**Metabolites detected in Tremella fuciformis fruiting bodies by positive-mode LC-MS**

This list comes from fruiting bodies of one Tremella fuciformis strain, an edible jelly mushroom valued for its polysaccharides. The fungus was cultivated on bottled wheat bran and cottonseed hull substrate or on Cyclobalanopsis oak logs, with its companion fungus Annulohypoxylon stygium co-inoculated to degrade the substrate. Methanol extracts were analysed by reverse-phase liquid chromatography with positive-mode mass spectrometry, and names from both substrates are reported together.

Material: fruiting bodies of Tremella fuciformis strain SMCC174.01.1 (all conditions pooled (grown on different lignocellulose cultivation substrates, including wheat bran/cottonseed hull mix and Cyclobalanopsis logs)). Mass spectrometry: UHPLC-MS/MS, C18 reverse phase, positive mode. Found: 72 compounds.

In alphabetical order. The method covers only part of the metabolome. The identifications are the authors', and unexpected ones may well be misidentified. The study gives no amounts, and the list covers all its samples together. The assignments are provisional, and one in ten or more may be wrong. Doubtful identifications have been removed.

2-Hydroxyisocaproic acid
3'-AMP
3-Hydroxy-3-methylglutaric acid
3-Hydroxyanthranilic acid
6-Phosphogluconic acid
Adenosine
Ala-Leu
Ala-Trp
Ala-Tyr
Anthranilic acid
Asp-Glu
Asp-Phe
Aspartic acid
Biotin
CDP-choline
Choline
CMP
Cytidine
Deoxycytidine
Deoxyuridine
DG 16:0_18:2
dUMP
Ergothioneine
gamma-Glu-Cys
gamma-Glu-Leu
GDP
Glu-Thr
Glucosamine 6-phosphate
Glutathione
Glutathione disulfide
Gly-Phe
Gly-Tyr
Glycerophosphocholine
GMP
Hypoxanthine
Kynurenine
Leu-Pro
LPE 16:0
LPE 18:1
MG 18:2
NADP+
Nicotinamide
Nicotinic acid
NMN
Ornithine
Pantothenic acid
PC 18:1_18:1
PE 18:1_18:1
Phe-Pro
Phytosphingosine
Pipecolic acid
Pro-Leu
Proline
Pyridoxal 5'-phosphate
Pyroglutamic acid
Riboflavin
Ribulose 5-phosphate
S-Adenosylmethionine
Saccharopine
TG 18:1_18:2_18:2
Thr-Leu
Thymine
Trehalose
Trehalose 6-phosphate
Tryptophan
Tyr-Ala
UMP
Uridine
Val-Phe
Val-Pro
Val-Ser
Xanthine

Saccharopine and pipecolic acid belong to lysine metabolism, which in fungi runs through the alpha-aminoadipate pathway. Many short dipeptides were identified alongside glutathione, its disulfide and gamma-glutamyl peptides, as well as trehalose and trehalose 6-phosphate from the fungal storage-sugar pathway. Some material could derive from the companion fungus growing with Tremella.